Metabolites detected in cecal contents of Chahua broiler chickens (negative-ion LC-MS)

Cecal contents were taken at slaughter from 56-day-old Chahua broiler chickens fed a corn and soybean meal diet. Birds received plain drinking water, water containing a Moringa oleifera ethanol extract, or water with the antibiotic growth promoter bacitracin zinc. The contents were extracted with cold methanol and surveyed by untargeted liquid chromatography–mass spectrometry in negative-ion mode, with compounds named by database matching. This list pools all three groups.

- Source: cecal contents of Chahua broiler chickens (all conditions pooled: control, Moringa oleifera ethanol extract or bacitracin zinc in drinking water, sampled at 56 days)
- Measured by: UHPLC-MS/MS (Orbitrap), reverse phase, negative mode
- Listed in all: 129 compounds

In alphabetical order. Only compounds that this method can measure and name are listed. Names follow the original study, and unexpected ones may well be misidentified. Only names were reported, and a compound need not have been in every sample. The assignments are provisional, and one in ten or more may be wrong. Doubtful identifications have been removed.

- 1,5-Anhydroglucitol
- 12,13-DiHOME
- 2'-Deoxyinosine
- 2-Hydroxyglutaric acid
- 2-Methylguanosine
- 2-Oxoglutaric acid
- 3-Hydroxy-3-methylglutaric acid
- 3-Hydroxyanthranilic acid
- 3-Hydroxybutyric acid
- 3-Hydroxymyristic acid
- 4-Ethylphenol
- 4-Hydroxyphenyllactic acid
- 4-Pyridoxic acid
- 5-Methyluridine
- 7-Ketolithocholic acid
- 9,10-DiHOME
- Acetylglycine
- Adipic acid
- ADP
- Adrenic acid
- Allantoin
- AMP
- Arachidic acid
- Arachidonic acid
- Asp-Glu
- Aspartic acid
- Azelaic acid
- Benzoic acid
- Biotin
- Capric acid
- Caproic acid
- Cholic acid
- cis-Aconitic acid
- Citric acid
- Citrulline
- CMP
- Cystine
- Daidzein
- dAMP
- dCMP
- Deoxycholic acid
- Deoxycytidine
- Deoxyuridine
- dGMP
- Dihomo-gamma-linolenic acid
- Docosahexaenoic acid
- Docosapentaenoic acid
- EPA
- FA 13:0
- FA 20:1
- FA 20:2
- FA 22:5
- Fructose
- Fumaric acid
- Gluconic acid
- Glucosamine
- Glucuronic acid
- Glutaric acid
- Glyceric acid
- Glycerol 3-phosphate
- GMP
- Gondoic acid
- Guanosine
- Hydrocinnamic acid
- IMP
- Indolelactic acid
- Isobutyrylglycine
- Kynurenine
- Lauric acid
- Lithocholic acid
- LPC 14:0
- LPC 16:0
- LPC 16:1
- LPC 17:0
- LPC 18:1
- LPE 14:0
- LPE 15:0
- LPE 18:0
- LPE 18:1
- LPE 20:4
- LPG 16:0
- LPI 16:0
- LPI 18:1
- LPI 18:2
- LPI 20:4
- Malic acid
- Malonic acid
- Methionine sulfoxide
- Methylsuccinic acid
- Muramic acid
- N-Acetylalanine
- N-Acetylarginine
- N-Acetylaspartic acid
- N-Acetylglucosamine
- N-Acetylglutamic acid
- N-Acetylmethionine
- N-Acetylneuraminic acid
- N-Acetylphenylalanine
- N-Acetyltyrosine
- N-Acetylvaline
- NAD+
- Nicotinuric acid
- NMN
- Ornithine
- Orotic acid
- p-Cresol
- Pantothenic acid
- PE 18:0_20:4
- Pentadecanoic acid
- Phe-Pro
- Phenylacetylglycine
- Phenyllactic acid
- Phenylpyruvic acid
- Pimelic acid
- Quinic acid
- Quinolinic acid
- Raffinose
- Ribose
- Stearic acid
- Suberic acid
- Succinic acid
- Taurine
- Taurochenodeoxycholic acid
- Thymidine
- Trehalose
- UMP
- Uridine
- Xanthosine
- Xanthurenic acid

Many of the names are products of gut bacteria rather than the bird. These include the secondary bile acids deoxycholic, lithocholic and 7-ketolithocholic acid, the phenolic fermentation products p-cresol and 4-ethylphenol, and the bacterial cell-wall sugar muramic acid. Diet-derived compounds such as the soy isoflavone daidzein, raffinose and quinic acid also appear. Because the list comes from untargeted annotation, individual names are putative identifications.